**Metabolites detected in winter needles of wild-type Chinese cedar (Cryptomeria fortunei), positive-ion LC-MS**

This profile covers needles of a normal Cryptomeria fortunei clone that discolors to yellowish-brown in cold winters, collected during the winter period. Extracts were separated by reverse-phase liquid chromatography and analysed by high-resolution mass spectrometry in positive ion mode. Identifications rest on database matching of mass and fragment spectra. Flavonoids, including flavonols and proanthocyanidins, are the focus because they are thought to contribute to winter needle color and cold tolerance.

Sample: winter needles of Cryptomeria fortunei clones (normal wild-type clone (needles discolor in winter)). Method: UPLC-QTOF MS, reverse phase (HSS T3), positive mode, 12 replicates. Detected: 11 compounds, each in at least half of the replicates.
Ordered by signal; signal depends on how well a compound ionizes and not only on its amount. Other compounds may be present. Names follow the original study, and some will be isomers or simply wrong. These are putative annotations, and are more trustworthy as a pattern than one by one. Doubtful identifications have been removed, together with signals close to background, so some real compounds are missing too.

Procyanidin B2
Quercitrin
Procyanidin B1
Naringenin
Astragalin
Glutamic acid
Citric acid
Rutin
Pyridoxine
Uridine
12-OPDA

The strongest signals come from flavonoid-pathway products. These include the proanthocyanidin dimers procyanidin B2 and B1, the flavonol glycosides quercitrin and astragalin, and the flavanone naringenin. Primary metabolites such as glutamic acid and citric acid appear further down. Signal intensity varies with how well each compound ionizes, so ranks are not a direct measure of relative amount. The replicates come from needles pooled from three trees of a single clone, so they represent one genotype, not independent individuals.